== 18-HEPE ==

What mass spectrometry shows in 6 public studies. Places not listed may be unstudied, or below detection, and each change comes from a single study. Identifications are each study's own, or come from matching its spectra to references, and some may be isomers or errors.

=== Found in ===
- blood serum (Mus musculus)	2 studies
- coelomic fluid (Azumapecten farreri)	1 study
- heart left ventricle (Mus musculus)	1 study
- colon (Mus musculus)	1 study
- bronchoalveolar lavage fluid (Mus musculus)	1 study
- bronchoalveolar lavage fluid (Mus musculus with Influenza A virus)	1 study

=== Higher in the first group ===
- influenza PR8 infection (19 days) vs mock (PBS, 19 days) — bronchoalveolar lavage fluid of C57BL/6 mice — 3.4-fold (n=4)
- influenza PR8 infection (6 days) vs mock (PBS, 19 days) — bronchoalveolar lavage fluid of C57BL/6 mice — 9-fold (n=4)
- influenza PR8 infection (9 days) vs mock (PBS, 19 days) — bronchoalveolar lavage fluid of C57BL/6 mice — 12-fold (n=4)
- influenza PR8 infection (11 days) vs mock (PBS, 19 days) — bronchoalveolar lavage fluid of C57BL/6 mice — 10-fold (n=4)
- influenza PR8 infection (13 days) vs mock (PBS, 19 days) — bronchoalveolar lavage fluid of C57BL/6 mice — 7.1-fold (n=3)
- influenza PR8 infection (day 3) vs PBS mock — bronchoalveolar lavage fluid of C57BL/6 mice — 4.9-fold (n=5)
- influenza PR8 infection (day 6) vs PBS mock — bronchoalveolar lavage fluid of C57BL/6 mice — 15-fold (n=5)
- influenza PR8 infection (day 9) vs PBS mock — bronchoalveolar lavage fluid of C57BL/6 mice — 14-fold (n=5)
- influenza PR8 infection (day 11) vs PBS mock (day 11) — bronchoalveolar lavage fluid of C57BL/6 mice — 15-fold (n=5)